# 15-HEPE

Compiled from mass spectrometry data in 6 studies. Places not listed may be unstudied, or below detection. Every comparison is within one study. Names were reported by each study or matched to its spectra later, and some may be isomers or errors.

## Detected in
* blood serum (Mus musculus) | 2 studies
* coelomic fluid (Azumapecten farreri) | 1 study
* nasal mucus (Homo sapiens) | 1 study
* colon (Mus musculus) | 1 study
* bronchoalveolar lavage fluid (Mus musculus) | 1 study
* bronchoalveolar lavage fluid (Mus musculus with Influenza A virus) | 1 study

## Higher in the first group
* influenza X31 infection (day 7) vs mock [bronchoalveolar lavage fluid of C57BL/6 mice]: 3.2× (n=10)
* influenza PR8 infection (19 days) vs mock (PBS, 19 days) [bronchoalveolar lavage fluid of C57BL/6 mice]: 2.6× (n=4)
* influenza PR8 infection (6 days) vs mock (PBS, 19 days) [bronchoalveolar lavage fluid of C57BL/6 mice]: 5.9× (n=4)
* influenza PR8 infection (9 days) vs mock (PBS, 19 days) [bronchoalveolar lavage fluid of C57BL/6 mice]: 7.4× (n=4)
* influenza PR8 infection (11 days) vs mock (PBS, 19 days) [bronchoalveolar lavage fluid of C57BL/6 mice]: 4.2× (n=4)
* influenza PR8 infection (13 days) vs mock (PBS, 19 days) [bronchoalveolar lavage fluid of C57BL/6 mice]: 3.3× (n=3)
* influenza PR8 infection (day 6) vs PBS mock [bronchoalveolar lavage fluid of C57BL/6 mice]: 3.1× (n=5)
* influenza PR8 infection (day 9) vs PBS mock [bronchoalveolar lavage fluid of C57BL/6 mice]: 2.6× (n=5)
* influenza X31 day 7 vs mock (PBS, day 13) [bronchoalveolar lavage fluid of C57BL/6 mice]: 6.5× (n=4)
* influenza X31 day 10 vs mock (PBS, day 13) [bronchoalveolar lavage fluid of C57BL/6 mice]: 9.8× (n=4)
* influenza X31 day 13 vs mock (PBS), both at day 13 [bronchoalveolar lavage fluid of C57BL/6 mice]: 8.1× (n=4)
* influenza PR8 day 9 vs mock (PBS, day 13) [bronchoalveolar lavage fluid of C57BL/6 mice]: 5× (n=4)